== 9,10-DiHOME ==

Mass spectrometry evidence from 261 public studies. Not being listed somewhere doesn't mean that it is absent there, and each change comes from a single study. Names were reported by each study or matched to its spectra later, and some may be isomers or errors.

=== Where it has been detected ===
- blood serum (Homo sapiens) — 28 studies
- feces (Mus musculus) — 25 studies
- blood serum (Mus musculus) — 23 studies
- feces (Homo sapiens) — 22 studies
- blood plasma (Homo sapiens) — 19 studies
- cecal contents (Mus musculus) — 9 studies
- liver (Mus musculus) — 8 studies
- colon contents (Mus musculus) — 7 studies
- blood plasma (Mus musculus) — 6 studies
- cecal contents (Gallus gallus) — 4 studies
- intestinal contents (Mus musculus) — 4 studies
- blood plasma (Bos taurus) — 3 studies
- feces (Bos taurus) — 3 studies
- breast milk (Homo sapiens) — 3 studies
- cecal contents (Rattus norvegicus) — 3 studies
- feces (Rattus norvegicus) — 3 studies
- liver (Rattus norvegicus) — 3 studies
- blood serum (Rattus norvegicus) — 3 studies
- blood serum (Sus scrofa) — 3 studies
- rectal contents (Bos taurus) — 2 studies
- head (Drosophila melanogaster) — 2 studies
- blood plasma (Gallus gallus) — 2 studies
- saliva (Homo sapiens) — 2 studies
- root (Medicago sativa) — 2 studies
- heart (Mus musculus) — 2 studies
- grain (Oryza sativa) — 2 studies
- blood serum (Ovis aries) — 2 studies
- blood plasma (Rattus norvegicus) — 2 studies
- blood plasma (Sus scrofa) — 2 studies
- feces (Sus scrofa) — 2 studies
- rhizosphere soil (microbial community with Salix matsudana) — 2 studies
- seed (Amaranthus caudatus) — 1 study
- seed (Amaranthus cruentus) — 1 study
- seed (Amaranthus hypochondriacus) — 1 study
- subcutaneous adipose tissue (Anser cygnoides) — 1 study
- visceral adipose tissue (Anser cygnoides) — 1 study
- liver (Aquarana catesbeiana) — 1 study
- leaf (Arabidopsis thaliana) — 1 study
- leaf (Arabidopsis thaliana with Pseudomonas syringae) — 1 study
- leaf (Arachis hypogaea) — 1 study
- taproot (Beta vulgaris) — 1 study
- liver (Bos grunniens) — 1 study
- blood serum (Bos taurus) — 1 study
- rumen fluid (Bos taurus) — 1 study
- colostrum (Bos taurus) — 1 study
- milk (Bos taurus) — 1 study
- ovary (Canis lupus familiaris) — 1 study
- blood plasma (Canis lupus familiaris) — 1 study
- rectal contents (Capra hircus) — 1 study
- blood serum (Capra hircus) — 1 study
- feces (Cervus elaphus) — 1 study
- antler tip mesenchyme (Cervus nippon) — 1 study
- mycelium (Cytospora chrysosperma) — 1 study
- tuber (Dioscorea polystachya) — 1 study
- whole body (Drosophila melanogaster) — 1 study
- leaf (Epimedium brevicornu) — 1 study
- leaf (Epimedium brevicornu with Aspergillus cristatus) — 1 study
- feces (Felis catus) — 1 study
- blood plasma (Gallus gallus with Mycoplasma synoviae) — 1 study
- HD11 cells (Gallus gallus) — 1 study
- root (Glycine max) — 1 study
- fermented soybean (Glycine max) — 1 study
- liver (Homo sapiens) — 1 study
- myometrium (Homo sapiens) — 1 study
- colorectal tumor (Homo sapiens) — 1 study
- bronchoalveolar lavage fluid (Homo sapiens) — 1 study
- colostrum (Homo sapiens) — 1 study
- diabetic foot ulcer (Homo sapiens with Staphylococcus aureus) — 1 study
- platelets (Homo sapiens) — 1 study
- kidney (Homo sapiens) — 1 study
- follicular fluid (Homo sapiens) — 1 study
- seed (Medicago truncatula) — 1 study
- intestinal contents (Micropterus salmoides) — 1 study
- duodenal contents (Mus musculus) — 1 study
- jejunal contents (Mus musculus) — 1 study
- ileal contents (Mus musculus) — 1 study
- feces (Mus musculus with Romboutsia ilealis) — 1 study
- feces (Mus musculus with Chlamydia muridarum) — 1 study
- oral squamous cell carcinoma (Mus musculus) — 1 study
- femur (Mus musculus) — 1 study
- colon (Mus musculus) — 1 study
- mammary tumor (Mus musculus) — 1 study
- jejunum (Mus musculus) — 1 study
- skin wound (Mus musculus) — 1 study
- feces (Mus musculus with Limosilactobacillus fermentum) — 1 study
- skin (Mus musculus) — 1 study
- feces (Mus musculus with Saccharomyces boulardii) — 1 study
- gastrocnemius muscle (Mus musculus) — 1 study
- intestine (Mus musculus) — 1 study
- lung (Mus musculus) — 1 study
- colonic contents (Mus musculus) — 1 study
- epididymal white adipose tissue (Mus musculus) — 1 study
- visceral white adipose tissue (Mus musculus) — 1 study
- bronchoalveolar lavage fluid (Mus musculus) — 1 study
- placenta (Mus musculus) — 1 study
- bronchoalveolar lavage fluid (Mus musculus with Influenza A virus) — 1 study
- inguinal white adipose tissue (Mus musculus) — 1 study
- gonadal white adipose tissue (Mus musculus) — 1 study
- articular cartilage (Mus musculus) — 1 study
- quadriceps muscle (Mus musculus) — 1 study
- bone marrow monocytes (Mus musculus) — 1 study
- testis (Mus musculus) — 1 study
- abdominal aorta (Oryctolagus cuniculus) — 1 study
- developing grain (Oryza sativa) — 1 study
- leaf (Oryza sativa) — 1 study
- leaf sheath (Oryza sativa) — 1 study
- rumen contents (Ovis aries) — 1 study
- subcutaneous adipose tissue (Ovis aries) — 1 study
- omental adipose tissue (Ovis aries) — 1 study
- mesenteric adipose tissue (Ovis aries) — 1 study
- tail adipose tissue (Ovis aries) — 1 study
- leaf (Plantago lanceolata) — 1 study
- stem (Prunus mume) — 1 study
- stem (Prunus mume with Prunus persica) — 1 study
- lung (Rattus norvegicus) — 1 study
- inguinal white adipose tissue (Rattus norvegicus) — 1 study
- feces (Rhinolophus ferrumequinum) — 1 study
- callus (Rhododendron bailiense) — 1 study
- flower (Salix songarica) — 1 study
- leaf (Salix songarica) — 1 study
- shoot (Secale cereale) — 1 study
- liver (Silurus meridionalis) — 1 study
- colon contents (Sus scrofa) — 1 study
- backfat (Sus scrofa) — 1 study
- subcutaneous adipose tissue (Sus scrofa) — 1 study
- omental adipose tissue (Sus scrofa) — 1 study
- mesenteric adipose tissue (Sus scrofa) — 1 study
- pericardial adipose tissue (Sus scrofa) — 1 study
- retroperitoneal adipose tissue (Sus scrofa) — 1 study
- heart (Sus scrofa) — 1 study
- jejunal contents (Sus scrofa) — 1 study
- leaf (Triticum aestivum) — 1 study
- seed (Ulmus parvifolia) — 1 study
- pasture forage (microbial community) — 1 study
- rhizosphere soil (microbial community with Carthamus tinctorius) — 1 study
- fermented soybean (microbial community with Glycine max) — 1 study
- supragingival dental plaque (microbial community with Homo sapiens) — 1 study
- stinky tofu brine (microbial community with Glycine max) — 1 study

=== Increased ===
- anthers of Triticum aestivum plants at flowering | Fusarium graminearum co-culture 24 h vs 0 h | 16× (n=3)
- serum of male Sprague-Dawley rats | Mongolian Medicine Zhennaoshu Therapy vs untreated, both with nitroglycerin-induced migraine | 1.9× (n=6)
- human blood serum | liver cirrhosis vs healthy | 1.8× (n=26)
- blood serum of 87-week-old female C57BL/6J mice | calorie restriction (fasted overnight) vs ad libitum feeding (not fasted) | 1.7× (n=8)
- bronchoalveolar lavage fluid of C57BL/6 mice | influenza PR8 infection, 200 PFU (day 7) vs mock | 3.5× (n=10)
- bronchoalveolar lavage fluid of C57BL/6 mice | influenza PR8 infection (6 days) vs mock (PBS, 19 days) | 11× (n=4)
- bronchoalveolar lavage fluid of C57BL/6 mice | influenza PR8 infection (9 days) vs mock (PBS, 19 days) | 12× (n=4)
- bronchoalveolar lavage fluid of C57BL/6 mice | influenza PR8 infection (11 days) vs mock (PBS, 19 days) | 3.3× (n=4)
- bronchoalveolar lavage fluid of C57BL/6 mice | influenza PR8 infection (day 6) vs PBS mock | 4.6× (n=5)
- bronchoalveolar lavage fluid of C57BL/6 mice | influenza PR8 infection (day 9) vs PBS mock | 7.8× (n=5)
- bronchoalveolar lavage fluid of C57BL/6 mice | influenza PR8 infection (day 11) vs PBS mock (day 11) | 1.5× (n=5)
- bronchoalveolar lavage fluid of C57BL/6 mice | influenza X31 day 7 vs mock (PBS, day 13) | 2.6× (n=4)
- bronchoalveolar lavage fluid of C57BL/6 mice | influenza PR8 day 6 vs mock (PBS, day 13) | 3.4× (n=4)
- bronchoalveolar lavage fluid of C57BL/6 mice | influenza PR8 day 9 vs mock (PBS, day 13) | 4.8× (n=4)
- feces of mice | fecal microbiota transplantation vs none after antibiotics, both PRV-infected (2 dpi) | 4.2× (n=4)
- feces of Gansu red deer (Cervus elaphus kansuensis) | wild vs captive red deer | 16× (n=6)
- mature unmilled grains of Asian rice (Oryza sativa) varieties | black rice varieties vs red rice varieties | 2.2× (n=24)
- rhizosphere soil of flowering safflower (Carthamus tinctorius) in field plots in Yunnan | tobacco–safflower rotation at Longpan vs soybean–safflower rotation at Chenghai | 3.4× (n=6)
- rhizosphere soil of flowering safflower (Carthamus tinctorius) in field plots in Yunnan | apple orchard intercropping at Lijiang vs soybean–safflower rotation at Chenghai | 1.6× (n=6)
- roots of field-grown Medicago sativa (alfalfa) on saline-alkali soil | cv. Zhaodong vs cv. Blue Moon, October (5 °C soil) | 2.6× (n=4)
- roots of alfalfa (Medicago sativa) seedlings | 7 d drought vs well watered, cultivar Ganon 3 | 1.6× (n=6)
- mature grains of Amaranthus caudatus | cultivar Emerald Tassels vs Coral Fountain | 1.6× (n=3)
- Changsha stinky tofu fermentation brine | 15 days vs 0 days of fermentation | 1.8× (n=6)
- Changsha stinky tofu fermentation brine | 30 days vs 0 days of fermentation | 3.2× (n=6)
- Changsha stinky tofu fermentation brine | 45 days vs 0 days of fermentation | 5.6× (n=6)
- Changsha stinky tofu fermentation brine | 60 days vs 0 days of fermentation | 3.8× (n=6)

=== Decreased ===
- blood plasma of male Sprague-Dawley rats | high-fat high-fructose diet vs basal diet (10 weeks) | 3.5× (n=6)
- blood plasma of mice | lysine-restricted vs normal-lysine diet, both high-fat | 1.8× (n=7)
- blood serum of adults | anemia of chronic renal failure vs healthy controls | 1.6× (n=20)
- blood serum of male C57BL/6 mice | high-fat diet (NAFLD) vs standard chow, 12 weeks | 4.3× (n=9)
- blood serum of dairy goats | heat stress vs normal control | 2.4× (n=6)
- bronchoalveolar lavage fluid of C57BL/6 mice | influenza X31 infection (day 3) vs mock | 2.1× (n=10)
- cecal contents of C57 mice | DSS-induced colitis vs healthy control | 1.6× (n=8)
- cecal contents of male C57BL/6J mice | high-fat diet vs normal chow, both under normal light/dark cycle | 40× (n=6)
- feces of mice | cefoperazone in drinking water vs clean water | 2.8× (n=5)
- feces of female C57BL/6J mice | live vs heat-inactivated oral C. muridarum, day 7 | 7.3× (n=6)
- feces of female C57BL/6J mice | antibiotic treatment vs untreated | 3.1× (n=8)
- dehusked grain of Hassawi red rice (Oryza sativa) | hd4 mutant vs wild type | 1.8× (n=3)
- hearts of 15-week-old male FVB mice | ERRα knockout vs wild type | 1.7× (n=8)
- hearts of 15-week-old male FVB mice | ErbB2 knock-in plus ERRα knockout vs wild type | 2.2× (n=8)
- hearts of 15-week-old male FVB mice | ErbB2 knock-in plus ERRα knockout vs ErbB2 knock-in alone | 1.9× (n=8)
- leaves of field-grown rice during grain filling | elevated temperature vs ambient, 15 days after flowering | 2.2× (n=6)
- leaves of field-grown rice during grain filling | 30 vs 15 days after flowering, ambient temperature | 3.1× (n=6)
- Epimedium brevicornu leaf material for solid-state fermentation | after vs before solid-state fermentation with Aspergillus cristatus | 2.1× (n=3)
- roots of field-grown Medicago sativa (alfalfa) on saline-alkali soil | October (5 °C soil, cold acclimation) vs September (20 °C soil), cv. Blue Moon | 3.2× (n=4)
- roots of field-grown Medicago sativa (alfalfa) on saline-alkali soil | October (5 °C soil, cold acclimation) vs September (20 °C soil), cv. Zhaodong | 1.7× (n=4)
- roots of alfalfa (Medicago sativa) seedlings | 5 d rewatering after drought vs drought, cultivar Ganon 3 | 1.7× (n=6)
- roots of alfalfa (Medicago sativa) seedlings | 5 d rewatering after drought vs drought, cultivar WL168 | 1.6× (n=6)
- mature grains of Amaranthus cruentus | cultivar Hopi Red Dye vs Golden Giant | 2× (n=3)
- taproots of greenhouse-grown sugarbeet (Beta vulgaris) plants | storage at 12 °C vs 5 °C, both for 120 d | 2.8× (n=6)
- tubers of 'Tiegun' yam (Dioscorea polystachya) | 120 vs 90 days after planting | 1.5× (n=6)
- tubers of 'Tiegun' yam (Dioscorea polystachya) | 150 vs 90 days after planting | 3.2× (n=6)
- tubers of 'Tiegun' yam (Dioscorea polystachya) | 180 vs 90 days after planting | 4.4× (n=6)

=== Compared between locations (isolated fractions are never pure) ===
- Mus musculus | colonic vs duodenal contents, control mice | 2.6× lower (n=6)
- Salix songarica | flower vs leaf, both from Shihezi | 3.1× higher (n=3)